Negative-mode metabolites in blood plasma of unexposed beef calves (Bos taurus)

Blood plasma was taken by jugular venipuncture before morning feeding from beef calves that served as unexposed controls in a study of dietary microplastics. The plasma was extracted with cold methanol–acetonitrile and profiled by untargeted reverse-phase liquid chromatography–mass spectrometry in negative ion mode. In ruminants, many circulating compounds come from fermentation by rumen and gut microbes and are then conjugated by the liver.

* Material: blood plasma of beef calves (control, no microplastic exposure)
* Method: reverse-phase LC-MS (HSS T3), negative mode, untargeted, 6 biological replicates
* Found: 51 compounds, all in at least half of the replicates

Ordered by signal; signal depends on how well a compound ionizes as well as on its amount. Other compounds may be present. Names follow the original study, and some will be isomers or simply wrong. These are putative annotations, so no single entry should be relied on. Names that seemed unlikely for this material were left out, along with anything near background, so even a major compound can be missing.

1. p-Cresol sulfate
2. Glycocholic acid
3. 3-Methyl-2-oxovaleric acid
4. Taurochenodeoxycholic acid
5. Citric acid
6. LPE 18:2
7. 3-Hydroxybutyric acid
8. Uric acid
9. 2-Hydroxyisobutyric acid
10. Indoxyl sulfate
11. Allantoin
12. LPC 18:3
13. LPE 18:1
14. Hexose
15. LPE 20:4
16. Indolelactic acid
17. Succinic acid
18. Glutamic acid
19. S1P d18:1
20. Threonic acid
21. Ala-Gly
22. Azelaic acid
23. 2-Oxoglutaric acid
24. Oxalic acid
25. LPE 16:0
26. Pantothenic acid
27. 3-Methylcatechol 2-sulfate
28. Pseudouridine
29. 2-Hydroxyglutaric acid
30. Phenylalanine
31. gamma-Glu-Leu
32. 9,10-Dihydroxy-12-octadecenoic acid
33. 12,13-DiHOME
34. LPE 20:3
35. Gly-Leu
36. p-Cresol glucuronide
37. LPE 18:3
38. 3-(3-Hydroxyphenyl)propanoic acid
39. Benzoic acid
40. 3-Hydroxybenzoic acid
41. Glutaric acid
42. 4-Acetamidobutanoic acid
43. 13-HODE
44. Xanthosine
45. Isovalerylglycine
46. Ile-Leu
47. Phenylacetylglutamine
48. 2-Methylbutyrylglycine
49. 4-Vinylphenol sulfate
50. Inosine
51. N-Acetyltryptophan

p-Cresol sulfate is the strongest signal, and several other microbe-derived aromatic conjugates appear, including indoxyl sulfate, 3-methylcatechol sulfate, p-cresol glucuronide and phenylacetylglutamine. Glycine- and taurine-conjugated bile acids (glycocholic and taurochenodeoxycholic acid) rank near the top alongside TCA-cycle acids and the ketone body 3-hydroxybutyric acid. The ranking reflects ionization response as well as abundance, so it is not a measure of relative concentration across chemical classes.